== Untargeted metabolites of 15-day-old rice (Oryza sativa) seedling shoots across cultivars, hybrids and inbred lines ==

Rice seedlings from parental cultivars, reciprocal F1 hybrids, recombinant inbred lines and a cytoplasmic male-sterile line were grown for 15 days in a light incubator. The aerial parts, without roots or the base near the soil, were frozen, ground and extracted with methanol, acetonitrile and water. The extracts were profiled by reversed-phase LC-MS in negative ion mode. The study set out to use the parents' seedling metabolite profiles to predict how strongly their hybrids outyield the better parent.

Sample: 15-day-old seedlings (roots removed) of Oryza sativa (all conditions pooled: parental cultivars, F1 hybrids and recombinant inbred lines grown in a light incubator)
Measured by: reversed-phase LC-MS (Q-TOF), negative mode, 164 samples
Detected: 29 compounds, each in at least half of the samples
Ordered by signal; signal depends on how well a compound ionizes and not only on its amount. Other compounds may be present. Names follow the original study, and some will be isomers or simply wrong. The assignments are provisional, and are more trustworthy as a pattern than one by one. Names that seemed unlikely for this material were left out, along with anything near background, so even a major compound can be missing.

1. PA 18:3_18:3
2. PG 16:1_18:3
3. LPG 16:0
4. PA 18:2_18:3
5. PA 18:2_18:2
6. PG 16:0_18:3
7. Phenylalanine
8. LPA 18:2
9. PA 16:0_18:3
10. Tryptophan
11. LPA 16:0
12. Palmitic acid
13. Adenine
14. PI 16:0_18:3
15. PG 18:3_18:3
16. Threonine
17. LPG 18:3
18. PI 18:3_18:3
19. LPE 16:0
20. Tyrosine
21. LPG 18:2
22. LPE 18:2
23. Aspartic acid
24. LPG 18:1
25. Guanosine
26. Arginine
27. Myristic acid
28. LPE 18:3
29. Dihydroxyacetone phosphate

Membrane glycerophospholipids carrying linolenic acid (18:3) lead the list, as expected for green leaf tissue rich in polyunsaturated chloroplast membranes. The phosphatidylglycerol with a 16:1 chain paired to 18:3 is a characteristic thylakoid lipid. Phosphatidic acids can be inflated by phospholipase D activity during tissue handling, so their high rank may partly reflect sample processing.